## Metabolites of human HCT116 colorectal cancer cells treated with control siRNA (negative-ion LC-MS)

HCT116 human colorectal carcinoma cells were transfected with a non-targeting control siRNA for 48 hours, then washed, extracted in cold aqueous methanol and profiled by reversed-phase UPLC-MS in negative ion mode. These cells are the baseline in a study of CPT2 knockdown. CPT2 (carnitine palmitoyltransferase 2) sits in the inner mitochondrial membrane and converts long-chain acylcarnitines back to acyl-CoA for beta-oxidation.

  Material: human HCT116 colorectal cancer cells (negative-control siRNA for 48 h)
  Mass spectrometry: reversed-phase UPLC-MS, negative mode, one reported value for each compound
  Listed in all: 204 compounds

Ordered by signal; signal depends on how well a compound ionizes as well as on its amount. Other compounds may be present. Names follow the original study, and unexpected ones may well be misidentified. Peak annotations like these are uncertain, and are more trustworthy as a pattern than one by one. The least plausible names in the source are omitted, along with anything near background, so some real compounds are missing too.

  Glutathione
  Palmitic acid
  FA 18:2
  AMP
  6-Phosphogluconic acid
  FA 18:1
  Leucine
  UDP-N-acetylgalactosamine
  Phenylalanine
  Stearic acid
  UDP-glucuronic acid
  ADP
  UDP-glucose
  GMP
  UDP
  PI 18:1_18:1
  UMP
  Tyrosine
  Lactic acid
  CAR 16:1
  FA 20:4
  PI 18:0_20:4
  PE 16:0_22:5
  FA 20:1
  2-Oxoadipic acid
  Cystathionine
  N-Acetylaspartic acid
  Asp-Asn
  Hypoxanthine
  PC 18:1_18:1
  Pyridoxamine 5'-phosphate
  FA 16:1
  LPI 18:1
  Inosine
  FA 22:4
  2-Oxoglutaric acid
  Asp-Ser
  Adenine
  Ala-Trp
  CAR 16:0
  FA 20:2
  Pantothenic acid
  PC 16:1_16:1
  gamma-Glu-Cys
  Glu-Phe
  ADP-ribose
  Glutamic acid
  FAD
  LPI 20:4
  NAD+
  Malic acid
  FA 22:5
  Citric acid
  PC 16:0_18:1
  Xanthine
  Pyroglutamic acid
  UDP-galactose
  GDP
  LPC 18:2
  Lauric acid
  UDP-N-acetylglucosamine
  Ornithine
  2-Deoxyribose 5-phosphate
  FA 20:3
  PC 14:0_18:1
  PS 16:0_18:1
  PC 18:0_20:4
  Deoxycytidine
  Glycerophosphoric acid
  Uridine
  FA 22:6
  EPA
  PC O-18:1_18:1
  PI 16:0_18:1
  dTMP
  LPE 16:0
  PG 16:0_18:1
  PA 18:0_18:1
  Heptadecanoic acid
  PAPS
  Ile-Phe
  PE 18:0_20:4
  LPE 18:1
  3-Methyl-2-oxovaleric acid
  Aspartic acid
  dCDP
  PE 16:0_20:4
  S-Adenosylhomocysteine
  Glucose 6-phosphate
  3-Hydroxy-3-methylglutaric acid
  Citrulline
  PE 16:0_18:1
  Arachidic acid
  Taurine
  N-Acetylneuraminic acid
  LPS 18:1
  Glutathione disulfide
  Met-Asp
  LPA 18:0
  LPC 16:0
  LPI 16:0
  CAR 18:2
  Phe-Thr
  MG 16:0
  LPG 16:0
  S-Lactoylglutathione
  LPE 18:0
  Valine
  Leu-Leu
  PC 16:0_20:4
  GDP-fucose
  Succinic acid
  CAR 2:0
  LPI 18:0
  Phe-Phe
  Lys-Ile
  PC 18:0_18:1
  Leu-Val
  5'-Methylthioadenosine
  GDP-mannose
  NADPH
  Cysteine
  Asn-Phe
  Pentadecanoic acid
  PE O-18:1_18:1
  Gly-Tyr
  N-Acetylglucosamine
  Ile-Thr
  NADH
  Phe-Tyr
  PC 18:0_20:3
  Leu-Ala
  3-Phosphoglyceric acid
  PI 16:0_18:2
  Deoxyuridine
  Methionine
  Phosphoserine
  Gln-Phe
  FMN
  Myristic acid
  Adenosine
  PA 18:0_18:2
  Xylulose 5-phosphate
  Hexose 6-phosphate
  1-Methylguanosine
  Gly-Leu
  PG 18:0_18:1
  Pantetheine
  Phe-Pro
  Glu-Leu
  Cholesterol sulfate
  2-Hydroxy-3-methylbutyric acid
  Ala-Tyr
  Guanosine
  Leu-Met
  PE P-16:0/16:0
  Phe-Val
  Cystine
  Glycerophosphocholine
  PE P-16:0/18:2
  Mannose 6-phosphate
  dUMP
  Pyridoxal 5'-phosphate
  Asp-Asp
  Asp-Leu
  dGMP
  Ophthalmic acid
  Xanthosine
  PE 16:0_18:2
  CAR 8:0
  Deoxyadenosine
  Glutaric acid
  PC 16:0_18:2
  Uracil
  MG 18:1
  N-Acetylglutamic acid
  CDP
  Isocitric acid
  2'-Deoxyinosine 5'-monophosphate
  3-Methyl-2-oxobutanoic acid
  Ribose 1-phosphate
  Thymine
  5-Methyltetrahydrofolic acid
  PE 18:1_18:2
  2-Hydroxybutyric acid
  PE O-16:0_18:1
  SM 18:1;O2/16:0
  PC 18:0_22:6
  LPC 18:1
  PE P-16:0/22:6
  NADP+
  Riboflavin
  Lignoceric acid
  LPE 20:4
  PC 18:1_22:6
  PC 18:0_22:5
  2-Hydroxyglutaric acid
  SM 18:0;O2/24:0
  Gln-Leu
  Tryptophan
  IMP
  Adenylosuccinic acid
  dCMP
  FA 24:1

Glutathione gives the strongest signal, followed by free long-chain fatty acids such as palmitic, linoleic (FA 18:2) and oleic (FA 18:1) acids. Nucleotides and nucleotide sugars (AMP, ADP, UDP-N-acetylgalactosamine, UDP-glucuronic acid, UDP-glucose) and the pentose phosphate intermediate 6-phosphogluconate are also prominent. Long-chain acylcarnitines (CAR 16:1, CAR 16:0), the substrates of CPT2, are detected.